**Tear lipids in positive ion mode: inflammatory dry eye disease versus healthy eyes**

Tear fluid was collected on Schirmer strips from patients with inflammatory dry eye disease and from matched healthy people, and lipids were profiled by reversed-phase LC-MS/MS in positive ion mode. In dry eye disease an unstable tear film and ocular surface inflammation go together, and reduced or altered meibomian gland secretion, which supplies neutral lipids such as triacylglycerols to the tear film, is a common contributor.

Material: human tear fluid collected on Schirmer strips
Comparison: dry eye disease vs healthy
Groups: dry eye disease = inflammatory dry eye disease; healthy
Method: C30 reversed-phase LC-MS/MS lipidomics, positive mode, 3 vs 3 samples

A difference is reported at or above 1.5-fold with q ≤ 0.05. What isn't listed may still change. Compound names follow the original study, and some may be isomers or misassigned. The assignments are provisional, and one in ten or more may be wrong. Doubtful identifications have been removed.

Of 71 compounds compared, 12 were higher and 17 lower in “dry eye disease” than in “healthy”.

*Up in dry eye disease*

| Compound | Factor | Same direction in |
| --- | --- | --- |
| SM 36:0;O2 | 3.1-fold | 3/3 |
| SM 40:0;O2 | 2.3-fold | 3/3 |
| SM 36:2;O2 | 2.1-fold | 3/3 |
| PE 18:1_20:4 | 2-fold | 3/3 |
| SM 38:2;O2 | 1.9-fold | 3/3 |
| PC 30:0 | 1.9-fold | 3/3 |
| PC 32:0 | 1.9-fold | 3/3 |
| SM 38:1;O2 | 1.8-fold | 3/3 |
| PS 18:0_18:1 | 1.8-fold | 3/3 |
| CAR 3:0 | 1.7-fold | 3/3 |
| SM 41:2;O2 | 1.7-fold | 3/3 |
| SM 40:1;O2 | 1.6-fold | 3/3 |

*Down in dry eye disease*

| Molecule | Factor | Same direction in |
| --- | --- | --- |
| TG 14:0_16:0_16:1 | 2.5-fold | 3/3 |
| TG 14:0_16:0_18:0 | 2.4-fold | 3/3 |
| TG 18:0_18:2_18:2 | 2.3-fold | 3/3 |
| TG 16:0_17:0_18:1 | 2.3-fold | 3/3 |
| TG 15:0_16:1_18:1 | 2.2-fold | 3/3 |
| TG 14:0_16:0_18:1 | 2.1-fold | 3/3 |
| TG 16:0_16:0_17:0 | 2.1-fold | 3/3 |
| TG 15:0_16:0_18:0 | 2-fold | 3/3 |
| TG 14:0_16:1_18:2 | 1.9-fold | 3/3 |
| TG 17:0_18:1_18:2 | 1.8-fold | 3/3 |
| TG 14:0_14:0_16:0 | 1.8-fold | 3/3 |
| TG 16:0_18:1_18:1 | 1.6-fold | 3/3 |
| TG 16:0_18:0_18:0 | 1.6-fold | 3/3 |
| TG 16:0_18:0_18:1 | 1.5-fold | 3/3 |
| TG 16:0_18:2_18:2 | 1.5-fold | 3/3 |
| DG 16:0_18:2 | 1.5-fold | 3/3 |
| CAR 14:1 | 1.5-fold | 3/3 |

Many sphingomyelins are higher in the patients' tears, while a broad set of triacylglycerols and a diacylglycerol are lower. Patients with dry eye frequently use lubricating or anti-inflammatory eye drops, some of which contain oils, so part of the difference could reflect treatment rather than disease alone.